Metabolites detected in imbibed Arabidopsis thaliana Columbia seeds after 15 h

Non-dormant seeds of the Columbia (Col) accession of Arabidopsis thaliana were imbibed on water at 25 °C under continuous light for 15 h, which is before most seeds complete germination. Dried, ground seeds were extracted in aqueous acetonitrile–isopropanol, and the extracts were silylated and profiled by GC-MS. Peak areas were normalised to a ribitol internal standard and to dry weight.

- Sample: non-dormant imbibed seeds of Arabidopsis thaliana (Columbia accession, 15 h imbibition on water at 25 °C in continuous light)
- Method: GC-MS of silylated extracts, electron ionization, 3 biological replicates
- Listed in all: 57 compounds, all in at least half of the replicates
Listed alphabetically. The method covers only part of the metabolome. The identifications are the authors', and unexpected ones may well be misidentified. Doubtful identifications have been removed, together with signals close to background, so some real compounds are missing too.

- 2-Oxoglutaric acid
- 4-Hydroxybenzoic acid
- Alanine
- Allantoin
- Arabinose
- Arachidic acid
- Asparagine
- Aspartic acid
- Benzoic acid
- beta-Alanine
- beta-Sitosterol
- Citric acid
- Ethanolamine
- FA 18:1
- FA 20:2
- Fructose
- Fumaric acid
- Galactinol
- Galacturonic acid
- Glucose 6-phosphate
- Glyceric acid
- Glycerol
- Glycerol 1-phosphate
- Glycine
- Glycolic acid
- Homoserine
- Isoleucine
- Leucine
- Lysine
- Malic acid
- Methionine
- myo-Inositol
- Myristic acid
- Nicotinic acid
- Oleic acid
- Oxalic acid
- Palmitic acid
- Phenylalanine
- Phosphate
- Proline
- Pyroglutamic acid
- Quinic acid
- Rhamnose
- Ribose
- Serine
- Sinapic acid
- Succinic acid
- Sucrose
- Threonic acid
- Threonine
- Trehalose
- Tryptophan
- Tyrosine
- Urea
- Uridine
- Valine
- Xylose

The list spans the central chemistry of a germinating oilseed: free amino acids, sugars such as sucrose, trehalose and galactinol, TCA-cycle acids including citrate, malate, fumarate and 2-oxoglutarate, and free fatty acids. Sinapic acid is also present, which fits the sinapate esters that seeds of the cabbage family store.